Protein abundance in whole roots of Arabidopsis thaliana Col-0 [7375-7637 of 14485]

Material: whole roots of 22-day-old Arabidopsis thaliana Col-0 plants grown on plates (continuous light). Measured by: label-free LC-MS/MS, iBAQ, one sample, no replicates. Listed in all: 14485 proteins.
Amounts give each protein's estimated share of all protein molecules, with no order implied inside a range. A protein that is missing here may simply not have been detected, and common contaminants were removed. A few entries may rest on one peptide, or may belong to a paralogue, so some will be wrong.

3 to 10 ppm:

| Gene | Description |
| --- | --- |
| ACD32.1 |  |
| AHA4 | ATPase 4, plasma membrane-type |
| AHA7 | ATPase 7, plasma membrane-type |
| AHL21 | AT-hook motif nuclear-localized protein 21 |
| AHL8 | AT-hook motif nuclear-localized protein 8 |
| ALN | Allantoinase |
| ARL8D | ADP-ribosylation factor-like protein 8d |
| ASF1A | Probable histone chaperone ASF1A |
| At1g01725 | Uncharacterized protein |
| At1g04140 | Transducin family protein / WD-40 repeat family protein |
| At1g07700 | Thioredoxin-like 4, chloroplastic |
| At1g12500 | Probable sugar phosphate/phosphate translocator At1g12500 |
| At1g13860 | Probable methyltransferase PMT4 |
| At1g14160 | CASP-like protein 1A1 |
| At1g16270 | Putative Ser/Thr protein kinase |
| At1g17030 | Uncharacterized protein At1g17030/F20D23_27 |
| At1g19860 | Zinc finger CCCH domain-containing protein 6 |
| At1g24430 | F21J9.9 |
| At1g30680 | Twinkle homolog protein, chloroplastic/mitochondrial |
| AT1G42470 |  |
| At1g52420 | (thale cress) hypothetical protein |
| At1g54920 | Uncharacterized protein At1g54920 |
| At1g61740 | Sulfite exporter TauE/SafE family protein 2 |
| AT1G62110 |  |
| At1g62910 | Pentatricopeptide repeat-containing protein At1g62910 |
| At1g63610 | Uncharacterized protein |
| At1g64890 | Probable folate-biopterin transporter 7 |
| At1g65280 | DNAJ heat shock N-terminal domain-containing protein |
| At1g67250 | (thale cress) hypothetical protein |
| At1g67420 | Zn-dependent exopeptidases superfamily protein |
| At1g71080 | (thale cress) hypothetical protein |
| At1g75210 | Cytosolic IMP-GMP specific 5-nucleotidase, putative |
| At1g77700 | Pathogenesis-related thaumatin superfamily protein |
| At1g80890 | (thale cress) hypothetical protein |
| At2g03810 | Uncharacterized protein At2g03810 |
| At2g03980 | GDSL esterase/lipase At2g03980 |
| At2g16630 | Uncharacterized protein At2g16630 |
| At2g18910 | Hydroxyproline-rich glycoprotein family protein |
| At2g25770 | Polyketide cyclase/dehydrase and lipid transport superfamily protein |
| At2g26370 | At2g26370 |
| At2g26920 | (thale cress) hypothetical protein |
| At2g28270 | (thale cress) hypothetical protein |
| At2g28310 | Trimethylguanosine synthase (DUF707) |
| At2g28990 | Probable leucine-rich repeat receptor-like protein kinase At2g28990 |
| At2g29210 | Putative proline-rich protein |
| At2g29900 | Presenilin-like protein At2g29900 |
| At2g30710 | Expressed protein |
| At2g36430 | (thale cress) hypothetical protein |
| At2g41650 | (thale cress) hypothetical protein |
| At3g01860 | Uncharacterized protein At3g01860 |
| At3g02300 | (thale cress) hypothetical protein |
| At3g04500 | (thale cress) hypothetical protein |
| At3g05165 | Sugar transporter ERD6-like 11 |
| At3g05850 | (thale cress) hypothetical protein |
| At3g05940 | At3g05940 |
| At3g06770 | Pectin lyase-like superfamily protein |
| At3g07565 | Myb-like domain-containing protein |
| At3g08930 | LIMR family protein At3g08930 |
| At3g11530 | Vacuolar protein sorting 55 (VPS55) family protein |
| At3g12650 | Transmembrane protein |
| At3g17430 | Probable sugar phosphate/phosphate translocator At3g17430 |
| At3g20240 | Probable mitochondrial adenine nucleotide transporter BTL1 |
| At3g20720 | Amino-terminal region of chorein |
| At3g25400 | dCTP pyrophosphatase 1 |
| At3g25580 | Thioredoxin domain-containing protein |
| At3g45630 | Uncharacterized protein |
| At3g46270 | Malectin-like domain-containing protein |
| At3g57930 | (thale cress) hypothetical protein |
| AT3G62860 |  |
| At4g00670 | At4g00670 |
| At4g01210 | Uncharacterized protein AT4g01210 |
| At4g01330 | non-specific serine/threonine protein kinase |
| At4g02220 | MYND-type domain-containing protein |
| At4g04670 | tRNA wybutosine-synthesizing protein 2/3/4 |
| At4g05220 | (thale cress) hypothetical protein |
| At4g16563 | Probable aspartyl protease At4g16563 |
| At4g23540 | ARM repeat superfamily protein |
| At4g24100 | Protein kinase domain-containing protein |
| At4g28740 | LOW PSII ACCUMULATION-like protein |
| At4g29240 | Cell wall hydroxyproline-rich glycoprotein |
| At4g35500 | non-specific serine/threonine protein kinase |
| AT4G36420 |  |
| AT4G36980 |  |
| At4g39420 | Spatacsin carboxy-terminus protein |
| AT5G01250 |  |
| At5g01950 | non-specific serine/threonine protein kinase |
| At5g03900 | Uncharacterized protein At5g03900, chloroplastic |
| At5g05130 | Putative SWI/SNF-related matrix-associated actin-dependent regulator of chromatin subfamily A member 3-like 1 |
| At5g05200 | Uncharacterized aarF domain-containing protein kinase At5g05200, chloroplastic |
| At5g06420 | Zinc finger CCCH domain-containing protein 51 |
| At5g06770 | Zinc finger CCCH domain-containing protein 52 |
| At5g09960 | (thale cress) hypothetical protein |
| At5g13970 | U5 small nuclear ribonucleoprotein TSSC4 |
| At5g18230 | Uncharacterized protein At5g18230 |
| At5g25270 | Ubiquitin-like superfamily protein |
| At5g26800 | At5g26800 |
| At5g27970 | ARM repeat superfamily protein |
| At5g38000 | Zinc-binding dehydrogenase family protein |
| At5g39900 | Translation factor GUF1 homolog, mitochondrial |
| At5g41870 | At5g41870 |
| AT5G43310 |  |
| At5g52882 | AT5G52882 protein |
| At5g53045 | At5g53043 |
| At5g53770 | polynucleotide adenylyltransferase |
| At5g53900 | Transcription factor MYC/MYB N-terminal domain-containing protein |
| At5g54855 | AT1g27100/T7N9_16 |
| At5g55125 | Ribosomal protein L31 |
| At5g58020 | (thale cress) hypothetical protein |
| At5g58200 | Phosphoesterase |
| At5g59250 | D-xylose-proton symporter-like 3, chloroplastic |
| At5g62550 | Microtubule-associated futsch-like protein |
| At5g64970 | Probable mitochondrial adenine nucleotide transporter BTL3 |
| At5g66910 | Probable disease resistance protein At5g66910 |
| At5g67540 | (thale cress) hypothetical protein |
| ATG18F | Autophagy-related protein 18f |
| ATP23 | Mitochondrial inner membrane protease ATP23 |
| AVT3A | Amino acid transporter AVT3A |
| B'EPSILON | Serine/threonine protein phosphatase 2A 57 kDa regulatory subunit B' epsilon isoform |
| BET12 | Bet1-like SNARE 1-2 |
| BGAL2 | Beta-galactosidase 2 |
| BGLU11 | Beta-glucosidase 11 |
| BHLH81 | Transcription factor bHLH81 |
| BPM2 | BTB/POZ and MATH domain-containing protein 2 |
| BRIZ1 | BRAP2 RING ZnF UBP domain-containing protein 1 |
| BSH | Chromatin structure-remodeling complex protein BSH |
| CALS3 | Callose synthase 3 |
| CaMKMT | Calmodulin-lysine N-methyltransferase |
| CAT8 | Cationic amino acid transporter 8, vacuolar |
| CAX1 | Vacuolar cation/proton exchanger 1 |
| CBSDUF2 | DUF21 domain-containing protein At4g14230 |
| CGF1 | Chloroplast protein FOR GROWTH AND FERTILITY 1 |
| CHMP1A | ESCRT-related protein CHMP1A |
| CINV2 | Alkaline/neutral invertase CINV2 |
| CKA1 | Casein kinase II subunit alpha-1 |
| CKL5 | Casein kinase 1-like protein 5 |
| CLC-G | Putative chloride channel-like protein CLC-g |
| CML24 | Calcium-binding protein CML24 |
| CRCK3 | Calmodulin-binding receptor-like cytoplasmic kinase 3 |
| CRK23 | Putative cysteine-rich receptor-like protein kinase 23 |
| CSN5B | COP9 signalosome complex subunit 5b |
| CSTF50 | Cleavage stimulation factor subunit 50 |
| CSTF77 | Cleavage stimulation factor subunit 77 |
| CWINV5 | Beta-fructofuranosidase, insoluble isoenzyme CWINV5 |
| CYP81F1 | Cytochrome P450 81F1 |
| CYP81K1 |  |
| CYP86B1 | Cytochrome P450 86B1 |
| CYP95 | Peptidyl-prolyl cis-trans isomerase CYP95 |
| DCP2 | mRNA-decapping enzyme subunit 2 |
| DHFS | Dihydrofolate synthetase |
| DMP1 | Protein DMP1 |
| DOF4.1 | Dof zinc finger protein DOF4.1 |
| DTX40 | Protein DETOXIFICATION 40 |
| EAP3 | Protein ENDOPLASMIC RETICULUM-ARRESTED PEN3 |
| emb1974 |  |
| EML4 | Protein EMSY-LIKE 4 |
| EREX | PX domain-containing protein EREX |
| ERG | GTP-binding protein ERG |
| EXO70B1 | Exocyst complex component EXO70B1 |
| FLN1 | Fructokinase-like 1, chloroplastic |
| FLN2 | Fructokinase-like 2, chloroplastic |
| FTSH8 | ATP-dependent zinc metalloprotease FTSH 8, chloroplastic |
| FZL | Probable transmembrane GTPase FZO-like, chloroplastic |
| GAUT3 | Probable galacturonosyltransferase 3 |
| GLE1 | mRNA export factor GLE1 |
| GLIP5 | GDSL esterase/lipase 5 |
| GLR2.2 | Glutamate receptor 2.2 |
| GLY1 | Glycerol-3-phosphate dehydrogenase [NAD(+)] 2, chloroplastic |
| GOS11 | Golgi SNAP receptor complex member 1-1 |
| GRXS6 | Monothiol glutaredoxin-S6 |
| GSTU12 | Glutathione S-transferase U12 |
| HAB2 | Protein phosphatase 2C 7 |
| HCF101 | Fe-S cluster assembly factor HCF101, chloroplastic |
| HMG1 | 3-hydroxy-3-methylglutaryl-coenzyme A reductase 1 |
| HRD1B | ERAD-associated E3 ubiquitin-protein ligase HRD1B |
| HSFA1D | Heat stress transcription factor A-1d |
| HSFC1 | Heat stress transcription factor C-1 |
| IMK3 | Probable leucine-rich repeat receptor-like protein kinase IMK3 |
| IRX15 | Protein IRREGULAR XYLEM 15 |
| KAPP | Protein phosphatase 2C 70 |
| KAT3 | Potassium channel KAT3 |
| KLCR3 | Protein KINESIN LIGHT CHAIN-RELATED 3 |
| LAC13 | Laccase-13 |
| LAC16 | Laccase-16 |
| LARP1B | La-related protein 1B |
| LCB2b | Long chain base biosynthesis protein 2b |
| LCV1 | Protein LIKE COV 1 |
| LIL3.2 | Light-harvesting complex-like protein 3 isotype 2, chloroplastic |
| LRK10L-1.3 | LEAF RUST 10 DISEASE-RESISTANCE LOCUS RECEPTOR-LIKE PROTEIN KINASE-like 1.3 |
| LSH7 | Protein LIGHT-DEPENDENT SHORT HYPOCOTYLS 7 |
| MAN6 | Mannan endo-1,4-beta-mannosidase 6 |
| MED12 | Mediator of RNA polymerase II transcription subunit 12 |
| MED16 | Mediator of RNA polymerase II transcription subunit 16 |
| MED20A | Mediator of RNA polymerase II transcription subunit 20a |
| MKK3 | Mitogen-activated protein kinase kinase 3 |
| ML2 | Protein MEI2-like 2 |
| MSI5 | WD-40 repeat-containing protein MSI5 |
| MTA | N(6)-adenosine-methyltransferase MT-A70-like |
| MYOB7 | Myosin-binding protein 7 |
| NADK1 | NAD(H) kinase 1 |
| NET1D | Protein NETWORKED 1D |
| NUCL2 | Nucleolin 2 |
| OBE3 | Protein OBERON 3 |
| OPT7 | Oligopeptide transporter 7 |
| PAP17 | Purple acid phosphatase 17 |
| PAP27 | Probable inactive purple acid phosphatase 27 |
| PBS1 | Serine/threonine-protein kinase PBS1 |
| PDPK2 | 3-phosphoinositide-dependent protein kinase 2 |
| PDV2 | Plastid division protein PDV2 |
| PER28 | Peroxidase 28 |
| PILS2 | Protein PIN-LIKES 2 |
| PIP2-5 | Probable aquaporin PIP2-5 |
| PLC7 | Phosphoinositide phospholipase C 7 |
| PME20 | Probable pectinesterase/pectinesterase inhibitor 20 |
| POLA | DNA polymerase alpha catalytic subunit |
| PRA1B6 | PRA1 family protein B6 |
| PSI1 | Protein PSK SIMULATOR 1 |
| PTAC10 | Protein PLASTID TRANSCRIPTIONALLY ACTIVE 10 |
| PTC52 | Protochlorophyllide-dependent translocon component 52, chloroplastic |
| PUB62 | U-box domain-containing protein 62 |
| PUP11 | Probable purine permease 11 |
| RABE1E | Ras-related protein RABE1e |
| RGXT2 | UDP-D-xylose:L-fucose alpha-1,3-D-xylosyltransferase |
| RH36 | DEAD-box ATP-dependent RNA helicase 36 |
| RLT2 | Homeobox-DDT domain protein RLT2 |
| RNR2A | Ribonucleoside-diphosphate reductase small chain A |
| RPL29 | Large ribosomal subunit protein uL29c |
| RPP13L4 | Disease resistance RPP13-like protein 4 |
| S40-7 | Protein S40-7 |
| SAMC2 | Probable S-adenosylmethionine carrier 2, chloroplastic |
| SAP2 | Zinc finger A20 and AN1 domain-containing stress-associated protein 2 |
| SBT3.6 | Subtilisin-like protease SBT3.6 |
| SBT5.6 | Subtilisin-like protease SBT5.6 |
| SCL3 | Scarecrow-like protein 3 |
| SCPL10 | Serine carboxypeptidase-like 10 |
| SCPL6 | Serine carboxypeptidase-like 6 |
| SEC61G3 | Protein transport protein Sec61 subunit gamma-3 |
| SIS8 | Probable serine/threonine-protein kinase SIS8 |
| SLD1 | Delta(8)-fatty-acid desaturase 1 |
| SLK2 | Probable transcriptional regulator SLK2 |
| SP1 | E3 ubiquitin-protein ligase SP1 |
| SPEAR3 | Protein SPEAR3 |
| SPX4 | SPX domain-containing protein 4 |
| SR | Serine racemase |
| SUD1 | Probable E3 ubiquitin ligase SUD1 |
| SYP42 | Syntaxin-42 |
| SYP73 | Syntaxin-73 |
| SYTF |  |
| TAF12B | Transcription initiation factor TFIID subunit 12b |
| TBL18 | Protein trichome birefringence-like 18 |
| TGA1 | Transcription factor TGA1 |
| TTL4 | TPR repeat-containing thioredoxin TTL4 |
| TTM2 | Inorganic pyrophosphatase TTM2 |
| UBA1B | UBP1-associated proteins 1B |
| UBP7 | Ubiquitin carboxyl-terminal hydrolase 7 |
| UCC3 | Uclacyanin-3 |
| UPL1 | E3 ubiquitin-protein ligase UPL1 |
| VAMP724 | Vesicle-associated membrane protein 724 |
| VP22-1 | Vacuolar protein sorting-associated protein 22 homolog 1 |
| WRKY25 | Probable WRKY transcription factor 25 |
| XRN2 | 5'-3' exoribonuclease 2 |
| XTH26 | Probable xyloglucan endotransglucosylase/hydrolase protein 26 |
| ycf4 | Photosystem I assembly protein Ycf4 |
| ZIP11 | Zinc transporter 11 |